**Metabolites detected in human blood from Hunner-type interstitial cystitis patients and healthy controls (HILIC, positive ion mode)**

Blood from people with Hunner-type interstitial cystitis/bladder pain syndrome and from healthy volunteers was profiled by untargeted metabolomics. After protein precipitation with cold methanol/acetonitrile, extracts were separated by hydrophilic-interaction chromatography and measured on a quadrupole time-of-flight mass spectrometer in positive ion mode. Identifications rest on accurate mass and MS/MS matching to authentic standards. The work focused on how gut microbes and bile acids might contribute to bladder barrier damage in this disease.

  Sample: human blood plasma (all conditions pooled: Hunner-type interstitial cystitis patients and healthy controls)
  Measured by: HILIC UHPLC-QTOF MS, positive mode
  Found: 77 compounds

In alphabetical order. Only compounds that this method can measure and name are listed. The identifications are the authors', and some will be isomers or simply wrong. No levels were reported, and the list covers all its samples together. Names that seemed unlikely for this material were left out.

  1-Methylhistidine
  3-Hydroxybutyrylcarnitine
  3-Hydroxyisovalerylcarnitine
  3-Methylhistidine
  ADMA
  Alanine
  Bilirubin
  CAR 10:0
  CAR 16:0
  CAR 18:1
  CAR 18:2
  CAR 2:0
  CAR 3:0
  CAR 4:0
  CAR 5:0
  CAR 6:0
  CAR 8:0
  Carnitine
  Cholic acid
  Choline
  Citrulline
  CMPF
  Cortisol
  Creatine
  Creatinine
  Cysteine-glutathione disulfide
  Ergothioneine
  Glutamic acid
  Glutamine
  Glutarylcarnitine
  Glycerophosphocholine
  Glycocholic acid
  Glycodeoxycholic acid
  Hippuric acid
  Histidine
  Hypoxanthine
  Imidazoleacetic acid
  Isoleucine
  Linoleic acid
  LPC 14:0
  LPC 15:0
  LPC 16:0
  LPC 17:0
  LPC 18:1
  LPC 18:2
  LPC O-18:0
  LPC P-16:0
  LPC P-18:0
  LPE 16:0
  Methionine
  N1-Methyl-2-pyridone-5-carboxamide
  PC 14:0_16:0
  PC 16:0_16:0
  PC 16:0_18:2
  PC 16:0_22:6
  PC 18:0_22:6
  PC O-16:0/18:1
  PC O-16:0/20:4
  PC P-18:0/20:4
  PE 16:0_18:2
  PE 18:0_18:2
  Pipecolic acid
  Pro-Hyp
  Proline
  Pseudouridine
  S1P d18:1
  Serine
  SM 18:1;O2/18:0
  SM 18:1;O2/18:1
  SM 34:1;O2
  Stachydrine
  Taurine
  Threonine
  Tryptophan
  Tyrosine
  Urea
  Valine

Positive-mode detection yields a long series of acylcarnitines, from free carnitine and acetylcarnitine through to long-chain species, together with many lysophosphatidylcholines and phosphatidylcholines, including ether-linked forms. Conjugated bile acids detected include glycocholic and glycodeoxycholic acid. Ergothioneine and stachydrine come from the diet.